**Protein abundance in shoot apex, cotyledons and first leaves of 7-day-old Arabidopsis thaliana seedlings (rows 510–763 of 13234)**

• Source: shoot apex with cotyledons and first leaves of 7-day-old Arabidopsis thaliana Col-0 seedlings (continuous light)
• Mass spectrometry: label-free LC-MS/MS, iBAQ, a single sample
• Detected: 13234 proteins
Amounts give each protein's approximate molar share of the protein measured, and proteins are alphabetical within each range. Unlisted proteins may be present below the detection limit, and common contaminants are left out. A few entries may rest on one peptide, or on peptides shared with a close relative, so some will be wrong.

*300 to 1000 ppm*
• ACLB-2, ATP-citrate synthase beta chain protein 2 [Q9FGX1]
• ACP4, Acyl carrier protein 4, chloroplastic [Q9SW21]
• ADF3, Actin-depolymerizing factor 3 [Q9ZSK4]
• AKR2B, Ankyrin repeat domain-containing protein 2B [Q29Q26]
• ALS, Acetolactate synthase, chloroplastic [P17597]
• APX3, L-ascorbate peroxidase 3 [Q42564]
• At1g09640, Probable elongation factor 1-gamma 1 [O04487]
• At1g13930, Nodulin-related protein 2 [Q9XI93]
• At1g23190, Probable phosphoglucomutase, cytoplasmic 1 [O49299]
• At1g80480, CobW C-terminal domain-containing protein [AT1G80480]
• At2g21160, Translocon-associated protein subunit alpha [P45434]
• At2g27680, At2g27680/F15K20.22 [AT2G27680]
• At3g17020, AT3g17020/K14A17_14 [AT3G17020]
• At3g26460, Major latex protein-like [AT3G26460]
• At3g48140, (thale cress) hypothetical protein [AT3G48140]
• At3g62120, Proline--tRNA ligase, cytoplasmic [Q9M1R2]
• At4g09040, Uncharacterized protein AT4g09040 [AT4G09040]
• At5g26280, AT5g26280/T19G15_130 [AT5G26280]
• At5g47030, ATP synthase subunit delta', mitochondrial [Q96252]
• At5g66530, glucose-6-phosphate 1-epimerase [AT5G66530]
• ATX1, Copper transport protein ATX1 [Q94BT9]
• BTR1, Protein BTR1 [Q9LZ82]
• CBSX3, CBS domain-containing protein CBSX3, mitochondrial [Q9LEV3]
• CHC2, Clathrin heavy chain 2 [Q0WLB5]
• CRT1, Calreticulin-1 [O04151]
• CYP20-1, Peptidyl-prolyl cis-trans isomerase CYP20-1 [Q9SP02]
• CYTB5-E, Cytochrome b5 isoform E [Q42342]
• DAPF, Diaminopimelate epimerase, chloroplastic [Q9LFG2]
• DEGP1, Protease Do-like 1, chloroplastic [O22609]
• DHAD, Dihydroxy-acid dehydratase, chloroplastic [Q9LIR4]
• DIM, Delta(24)-sterol reductase [Q39085]
• EMB3003, Dihydrolipoyllysine-residue acetyltransferase component 5 of pyruvate dehydrogenase complex, chloroplastic [Q9C8P0]
• FBA6, Fructose-bisphosphate aldolase 6, cytosolic [Q9SJQ9]
• FFC, Signal recognition particle subunit SRP54, chloroplastic [P37107]
• FTSH5, ATP-dependent zinc metalloprotease FTSH 5, chloroplastic [Q9FH02]
• GAD2, Glutamate decarboxylase 2 [Q42472]
• GLDP2, Glycine dehydrogenase (decarboxylating) 2, mitochondrial [O80988]
• GRXS12, Monothiol glutaredoxin-S12, chloroplastic [Q8LBS4]
• GSH1, Glutamate--cysteine ligase, chloroplastic [P46309]
• GSTF10, Glutathione S-transferase F10 [P42761]
• HCF244, Protein HIGH CHLOROPHYLL FLUORESCENCE PHENOTYPE 244, chloroplastic [O65502]
• HEME1, Uroporphyrinogen decarboxylase 1, chloroplastic [Q93ZB6]
• IMDH1, 3-isopropylmalate dehydrogenase 1, chloroplastic [Q9FMT1]
• LACS4, Long chain acyl-CoA synthetase 4 [Q9T0A0]
• LRX3, Leucine-rich repeat extensin-like protein 3 [Q9T0K5]
• LTA2, Dihydrolipoyllysine-residue acetyltransferase component 4 of pyruvate dehydrogenase complex, chloroplastic [Q9SQI8]
• LTPG1, Non-specific lipid transfer protein GPI-anchored 1 [Q9C7F7]
• MPA1, Puromycin-sensitive aminopeptidase [Q8H0S9]
• MPPbeta, Probable mitochondrial-processing peptidase subunit beta, mitochondrial [Q42290]
• MSR4, Peptide methionine sulfoxide reductase A4, chloroplastic [P54150]
• MYH, Adenine DNA glycosylase [F4JRF4]
• PAB1, Proteasome subunit alpha type-2-A [O23708]
• PAB2, Polyadenylate-binding protein 2 [P42731]
• PAG1, Proteasome subunit alpha type-3 [O23715]
• PAP6, Plastid-lipid-associated protein 6, chloroplastic [Q9LW57]
• PBA1, Proteasome subunit beta type-6 [Q8LD27]
• PDF2.3, Defensin-like protein 1 [Q9ZUL7]
• PGD3, 6-phosphogluconate dehydrogenase, decarboxylating 3, chloroplastic [Q9FFR3]
• PHS2, Alpha-glucan phosphorylase 2, cytosolic [Q9SD76]
• PIP2-2, Aquaporin PIP2-2 [P43287]
• PKP2, Plastidial pyruvate kinase 2 [Q9FLW9]
• PURA, Adenylosuccinate synthetase, chloroplastic [Q96529]
• PYRE-F, Uridine 5'-monophosphate synthase [Q42586]
• RACK1C, Small ribosomal subunit protein RACK1x [Q9LV28]
• RD21A, Cysteine proteinase RD21A [P43297]
• RPL10AA, Large ribosomal subunit protein uL1z [Q8VZB9]
• RPL13, Large ribosomal subunit protein uL13c [Q9SYL9]
• RPL13AA, Large ribosomal subunit protein uL13z [Q9SFU1]
• rpl23-A, Large ribosomal subunit protein uL23cz/uL23cy [P61845]
• RPL34A, Large ribosomal subunit protein eL34z [Q42351]
• RPL37C, Large ribosomal subunit protein eL37x [Q8LEM8]
• RPS12C, Small ribosomal subunit protein eS12y [Q9SKZ3]
• RPS16C, Small ribosomal subunit protein uS9x [Q42340]
• rps2, Small ribosomal subunit protein uS2c [P56797]
• RPS29A, Small ribosomal subunit protein uS14z/uS14y/uS14x [Q680P8]
• RPS3AA, Small ribosomal subunit protein eS1z [Q9CAV0]
• RPS7B, Small ribosomal subunit protein eS7y [Q9M885]
• RPT6A, 26S proteasome regulatory subunit 8 homolog A [Q9C5U3]
• SAM1, S-adenosylmethionine synthase 1 [P23686]
• SMD1B, Small nuclear ribonucleoprotein SmD1b [Q9SY09]
• TIC40, Protein TIC 40, chloroplastic [Q9FMD5]
• TIC62, Protein TIC 62, chloroplastic [Q8H0U5]
• TIF3F1, Eukaryotic translation initiation factor 3 subunit F [O04202]
• TOC33, Translocase of chloroplast 33, chloroplastic [O23680]
• TOC75-3, Protein TOC75-3, chloroplastic [Q9STE8]
• TUBB4, Tubulin beta-4 chain [P24636]
• UPP, Uracil phosphoribosyltransferase, chloroplastic [Q9M336]
• ycf4, Photosystem I assembly protein Ycf4 [P56788]

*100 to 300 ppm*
• AAC2, ADP,ATP carrier protein 2, mitochondrial [P40941]
• ABCI6, ABC transporter I family member 6, chloroplastic [Q9CAF5]
• ACBP6, Acyl-CoA-binding domain-containing protein 6 [P57752]
• accD, Acetyl-coenzyme A carboxylase carboxyl transferase subunit beta, chloroplastic [P56765]
• ACO3, Aconitate hydratase 3, mitochondrial [Q9SIB9]
• ALDH2C4, Aldehyde dehydrogenase family 2 member C4 [Q56YU0]
• AMC4, Metacaspase-4 [O64517]
• AOC2, Allene oxide cyclase 2, chloroplastic [Q9LS02]
• APG, GDSL esterase/lipase APG [Q9LU14]
• At1g24360, 3-oxoacyl-[acyl-carrier-protein] reductase, chloroplastic [P33207]
• At1g29880, Glycine--tRNA ligase, mitochondrial 1 [O23627]
• At1g32220, Uncharacterized protein At1g32220, chloroplastic [Q9FVR6]
• At1g33590, Leucine-rich repeat (LRR) family protein [AT1G33590]
• At1g66430, Probable fructokinase-6, chloroplastic [Q9C524]
• At2g19940, Probable N-acetyl-gamma-glutamyl-phosphate reductase, chloroplastic [Q93Z70]
• At2g39080, Uncharacterized protein At2g39080 [AT2G39080]
• At2g44310, (thale cress) hypothetical protein [AT2G44310]
• At2g44920, Thylakoid lumenal 15 kDa protein 1, chloroplastic [O22160]
• At2g47710, Adenine nucleotide alpha hydrolases-like superfamily protein [AT2G47710]
• At3g07230, Wound-induced basic protein [AT3G07230]
• At3g11930, UspA domain-containing protein [AT3G11930]
• At3g16530, Lectin-like protein At3g16530 [Q9LK72]
• At3g20820, Leucine-rich repeat-containing N-terminal plant-type domain-containing protein [AT3G20820]
• At3g54400, Peptidase A1 domain-containing protein [AT3G54400]
• At4g23680, Bet v I/Major latex protein domain-containing protein [AT4G23680]
• At4g24830, Argininosuccinate synthase, chloroplastic [Q9SZX3]
• At4g30010, AT4g30010/F6G3_40 [AT4G30010]
• At4g39970, Haloacid dehalogenase-like hydrolase domain-containing protein At4g39970 [Q680K2]
• At5g01650, Tautomerase/MIF superfamily protein [AT5G01650]
• At5g06060, Tropinone reductase homolog At5g06060 [Q9LHT0]
• At5g07030, Peptidase A1 domain-containing protein [AT5G07030]
• At5g08530, NADH dehydrogenase [ubiquinone] flavoprotein 1, mitochondrial [Q9FNN5]
• At5g10160, 3-hydroxyacyl-[acyl-carrier-protein] dehydratase [AT5G10160]
• At5g12110, Elongation factor 1-beta 1 [Q84WM9]
• At5g13450, ATP synthase subunit O, mitochondrial [Q96251]
• AT5G14030
• At5g14260, Uncharacterized protein At5g14260 [AT5G14260]
• At5g19370, Rhodanese-like/PpiC domain-containing protein 12, chloroplastic [Q93WI0]
• At5g24165, (thale cress) hypothetical protein [AT5G24165]
• At5g27470, Serine--tRNA ligase, cytoplasmic [Q39230]
• At5g52840, Probable NADH dehydrogenase [ubiquinone] 1 alpha subcomplex subunit 5, mitochondrial [Q9FLX7]
• AT5G56350
• ATJ3, Chaperone protein dnaJ 3 [Q94AW8]
• ATP1, Probable pterin-4-alpha-carbinolamine dehydratase, chloroplastic [Q9LU63]
• ATPC, ATP synthase subunit gamma, mitochondrial [Q96250]
• ATS1, Glycerol-3-phosphate acyltransferase, chloroplastic [Q43307]
• ATTLL1 [AT1G45201]
• AXS2, UDP-D-apiose/UDP-D-xylose synthase 2 [Q9SGE0]
• BCAT3, Branched-chain-amino-acid aminotransferase 3, chloroplastic [Q9M401]
• BGLU44, Beta-glucosidase 44 [Q9LV33]
• CAC3, Acetyl-coenzyme A carboxylase carboxyl transferase subunit alpha, chloroplastic [Q9LD43]
• CAD4, Cinnamyl alcohol dehydrogenase 4 [P48523]
• CARA, Carbamoyl phosphate synthase small chain, chloroplastic [Q9LVW7]
• CARB, Carbamoyl phosphate synthase arginine-specific large chain, chloroplastic [Q42601]
• CBR1, NADH--cytochrome b5 reductase 1 [Q9ZNT1]
• CCD1, Carotenoid 9,10(9',10')-cleavage dioxygenase 1 [O65572]
• CCOAOMT1, Caffeoyl-CoA O-methyltransferase 1 [O49499]
• CCT2, T-complex protein 1 subunit beta [Q940P8]
• CCT3, T-complex protein 1 subunit gamma [Q84WV1]
• CCT4, T-complex protein 1 subunit delta [Q9LV21]
• CCT7, T-complex protein 1 subunit eta [Q9SF16]
• clpP1, Chloroplastic ATP-dependent Clp protease proteolytic subunit 1 [P56772]
• CP12-1, Calvin cycle protein CP12-1, chloroplastic [O22914]
• CP31B, RNA-binding protein CP31B, chloroplastic [Q9FGS0]
• CPN60B2, Chaperonin 60 subunit beta 2, chloroplastic [Q9LJE4]
• CYTB5-D, Cytochrome B5 isoform D [Q9ZWT2]
• DEGP2, Protease Do-like 2, chloroplastic [O82261]
• DGK2, Diacylglycerol kinase 2 [Q9FFN7]
• DHAR3, Glutathione S-transferase DHAR3, chloroplastic [Q8LE52]
• DHS2, Phospho-2-dehydro-3-deoxyheptonate aldolase 2, chloroplastic [Q00218]
• DPE2, 4-alpha-glucanotransferase DPE2 [Q8RXD9]
• ENODL14, Early nodulin-like protein 14 [Q9SK27]
• EXPA1, Expansin-A1 [Q9C554]
• FDC1, Ferredoxin C 1, chloroplastic [O23344]
• FKBP16-4, Peptidyl-prolyl cis-trans isomerase FKBP16-4, chloroplastic [Q9SR70]
• FKBP62, Peptidyl-prolyl cis-trans isomerase FKBP62 [Q38931]
• FLA2, Fasciclin-like arabinogalactan protein 2 [Q9SU13]
• FQR1, NAD(P)H dehydrogenase (quinone) FQR1 [Q9LSQ5]
• GDI1, Guanosine nucleotide diphosphate dissociation inhibitor 1 [Q96254]
• GPX1, Phospholipid hydroperoxide glutathione peroxidase 1, chloroplastic [P52032]
• GRF4, 14-3-3-like protein GF14 phi [P46077]
• GRXS16, Bifunctional monothiol glutaredoxin-S16, chloroplastic [Q8H7F6]
• GSA1, Glutamate-1-semialdehyde 2,1-aminomutase 1, chloroplastic [P42799]
• GSTL3, Glutathione S-transferase L3 [Q9LZ06]
• HIRD11, Dehydrin HIRD11 [Q9SLJ2]
• HISN1A, ATP phosphoribosyltransferase 1, chloroplastic [Q9S762]
• HISN1B, ATP phosphoribosyltransferase 2, chloroplastic [Q8GSJ1]
• HP30-1, Chloroplastic import inner membrane translocase subunit HP30-1 [Q9SCK3]
• HP30-2, Chloroplastic import inner membrane translocase subunit HP30-2 [Q9FLT9]
• HPR2, Glyoxylate/hydroxypyruvate reductase A HPR2 [Q9CA90]
• HSP70-3, Heat shock 70 kDa protein 3 [O65719]
• IDH1, Isocitrate dehydrogenase [NAD] regulatory subunit 1, mitochondrial [Q8LFC0]
• ISPH, 4-hydroxy-3-methylbut-2-enyl diphosphate reductase, chloroplastic [Q94B35]
• KAS2, 3-oxoacyl-[acyl-carrier-protein] synthase II, chloroplastic [Q9C9P4]
• LHCA2, Photosystem I chlorophyll a/b-binding protein 2, chloroplastic [Q9SYW8]
• LIR1, Light-regulated protein 1, chloroplastic [Q96500]
• MAP1B, Methionine aminopeptidase 1B, chloroplastic [Q9FV52]
• MDAR5, Monodehydroascorbate reductase, chloroplastic/mitochondrial [P92947]
• MES2, Methylesterase 2 [O80476]
• MFP1, MAR-binding filament-like protein 1 [Q9LW85]
• MLP43, MLP-like protein 43 [Q9SSK5]
• MP3, Probable steroid-binding protein 3 [Q9SK39]
• MSRB2, Peptide methionine sulfoxide reductase B2, chloroplastic [Q9C5C8]
• ndhK, NAD(P)H-quinone oxidoreductase subunit K, chloroplastic [P56756]
• NDPK3, Nucleoside diphosphate kinase III, chloroplastic/mitochondrial [O49203]
• NTR2, Thioredoxin reductase 2 [Q39242]
• NTRC, NADPH-dependent thioredoxin reductase 3 [O22229]
• PAP3, Probable plastid-lipid-associated protein 3, chloroplastic [O82291]
• PBF1, Proteasome subunit beta type-1 [P42742]
• PCNA, Proliferating cellular nuclear antigen 1 [Q9M7Q7]
• PDH-E1 BETA, Pyruvate dehydrogenase E1 component subunit beta-2, chloroplastic [Q9C6Z3]
• PDIL2-1, Protein disulfide-isomerase like 2-1 [O22263]
• PGD2, 6-phosphogluconate dehydrogenase, decarboxylating 2 [Q9FWA3]
• PGDH1, D-3-phosphoglycerate dehydrogenase 1, chloroplastic [O49485]
• PHB3, Prohibitin-3, mitochondrial [O04331]
• PHS1, Alpha-glucan phosphorylase 1 [Q9LIB2]
• PKP1, Plastidial pyruvate kinase 1, chloroplastic [Q9LIK0]
• PME3, Pectinesterase/pectinesterase inhibitor 3 [O49006]
• PMM, Phosphomannomutase [O80840]
• PNSB2, Photosynthetic NDH subunit of subcomplex B 2, chloroplastic [Q94AQ8]
• PNSL4, Photosynthetic NDH subunit of lumenal location 4, chloroplastic [Q9SCY3]
• POP2, Gamma-aminobutyrate transaminase POP2, mitochondrial [Q94CE5]
• PP2A4, Serine/threonine-protein phosphatase PP2A-4 catalytic subunit [P48578]
• PPD1, PsbP domain-containing protein 1, chloroplastic [O23403]
• PSAT1, Phosphoserine aminotransferase 1, chloroplastic [Q96255]
• PSBT, Photosystem II 5 kDa protein, chloroplastic [Q39195]
• RAF1.1, Rubisco accumulation factor 1.1, chloroplastic [Q9LKR8]
• RER4, Protein RETICULATA-RELATED 4, chloroplastic [Q94CJ5]
• RGP2, UDP-arabinopyranose mutase 2 [Q9LFW1]
• RH3, DEAD-box ATP-dependent RNA helicase 3, chloroplastic [Q8L7S8]
• RIDA, Reactive Intermediate Deaminase A, chloroplastic [Q94JQ4]
• RPL14A, Large ribosomal subunit protein eL14z [Q9SIM4]
• rpl20, Large ribosomal subunit protein bL20c [P56794]
• RPL27C, Large ribosomal subunit protein eL27x [P51419]
• RPL28, Large ribosomal subunit protein bL28c [O22795]
• RPL35, Large ribosomal subunit protein bL35c [Q8VZ55]
• RPL36A, Large ribosomal subunit protein eL36z [O80929]
• RPL7C, Large ribosomal subunit protein uL30x [P60039]
• RPN11, 26S proteasome non-ATPase regulatory subunit 14 homolog [Q9LT08]
• RPN6, 26S proteasome non-ATPase regulatory subunit 11 homolog [Q9LP45]
• rpoA, DNA-directed RNA polymerase subunit alpha [P56762]
• RPP3A, Large ribosomal subunit protein P3z [Q9SVZ6]
• RPS12A, Small ribosomal subunit protein eS12z [Q9S9P1]
• RPS13, Small ribosomal subunit protein uS13c [P42732]
• rps14, Small ribosomal subunit protein uS14c [P56804]
• RPS20, Small ribosomal subunit protein bS20c [Q9ASV6]
• RPS25E, Small ribosomal subunit protein eS25w [Q9T029]
• RPS28C, Small ribosomal subunit protein eS28x [P34789]
• RPS3A, Small ribosomal subunit protein uS3z [Q9SIP7]
• RPT1A, 26S proteasome regulatory subunit 7 homolog A [Q9SSB5]
• SAR1A, Small COPII coat GTPase SAR1A [O04834]
• SQD1, UDP-sulfoquinovose synthase, chloroplastic [O48917]
• SSU1, 3-isopropylmalate dehydratase small subunit 1 [Q9ZW85]
• STR11, Rhodanese-like domain-containing protein 11, chloroplastic [Q0WWT7]
• SUMO1, Small ubiquitin-related modifier 1 [P55852]
• SVR3, Putative elongation factor TypA-like SVR3, chloroplastic [F4K410]
• THF1, Protein THYLAKOID FORMATION 1, chloroplastic [Q9SKT0]
• TIC22, Protein TIC 22, chloroplastic [Q9SZB2]
• TIF3K1, Eukaryotic translation initiation factor 3 subunit K [Q9SZA3]
• TIL, Temperature-induced lipocalin-1 [Q9FGT8]
• TUBB5, Tubulin beta-5 chain [P29513]
• UGD2, UDP-glucose 6-dehydrogenase 2 [Q9LIA8]
• UGT87A1, UDP-glycosyltransferase 87A1 [O64732]
• VHA-C, V-type proton ATPase subunit C [Q9SDS7]
• WIN1, Acetylornithine aminotransferase, chloroplastic/mitochondrial [Q9M8M7]
• XYL1, Alpha-xylosidase 1 [Q9S7Y7]